== Leaf metabolite changes in wild-type Arabidopsis 72 hours after Pseudomonas syringae infection ==

Leaves of 5-week-old Col-0 Arabidopsis were infiltrated with virulent Pseudomonas syringae pv. tomato DC3000 or with 10 mM MgCl2 buffer and harvested 72 hours later. Metabolites were profiled by reverse-phase LC-MS in positive ion mode.

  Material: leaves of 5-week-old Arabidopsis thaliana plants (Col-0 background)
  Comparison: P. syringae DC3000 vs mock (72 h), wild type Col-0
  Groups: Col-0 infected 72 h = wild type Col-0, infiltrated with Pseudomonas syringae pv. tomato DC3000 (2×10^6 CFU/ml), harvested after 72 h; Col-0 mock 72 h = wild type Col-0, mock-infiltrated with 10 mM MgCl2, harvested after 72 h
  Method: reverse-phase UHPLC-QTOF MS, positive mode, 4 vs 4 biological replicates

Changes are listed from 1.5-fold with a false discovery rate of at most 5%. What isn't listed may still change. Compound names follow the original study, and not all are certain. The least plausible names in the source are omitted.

Of 44 compounds tested, 24 were higher and 2 lower in “Col-0 infected 72 h” than in “Col-0 mock 72 h”.

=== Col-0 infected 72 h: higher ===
  Pipecolic acid [18-fold, 4/4 agree]
  Tryptophan [9.3-fold, 4/4 agree]
  gamma-Glu-Leu [6.4-fold, 4/4 agree]
  Leucine [5.3-fold, 4/4 agree]
  Phe-Glu [4.8-fold, 4/4 agree]
  Isoleucine [4.7-fold, 4/4 agree]
  Jasmonoylisoleucine [4.3-fold, 4/4 agree]
  Phenylalanine [4.2-fold, 4/4 agree]
  Hypoxanthine [4.1-fold, 4/4 agree]
  LPC 16:0 [4-fold, 4/4 agree]
  LPE 16:0 [3.9-fold, 4/4 agree]
  gamma-Glu-Ile [3.3-fold, 4/4 agree]
  Methionine [2.9-fold, 4/4 agree]
  LPC 18:1 [2.9-fold, 4/4 agree]
  Tyrosine [2.8-fold, 4/4 agree]
  Sinapic acid [2.5-fold, 4/4 agree]
  Succinyladenosine [2.2-fold, 4/4 agree]
  LPC 18:0 [2-fold, 4/4 agree]
  LPC 18:3 [2-fold, 4/4 agree]
  Guanosine [2-fold, 4/4 agree]
  Asp-Leu [1.9-fold, 4/4 agree]
  Arginine [1.9-fold, 4/4 agree]
  Phe-Val [1.6-fold, 4/4 agree]
  Glutamine [1.5-fold, 4/4 agree]

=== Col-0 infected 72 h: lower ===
  Citrulline [3.1-fold, 4/4 agree]
  Proline [2-fold, 4/4 agree]

Pipecolic acid, which drives systemic acquired resistance, shows the largest rise, followed by tryptophan, a precursor of camalexin and indolic glucosinolates. Jasmonoyl-isoleucine, several free amino acids, gamma-glutamyl dipeptides and several lysophospholipids also increase, while citrulline and proline fall.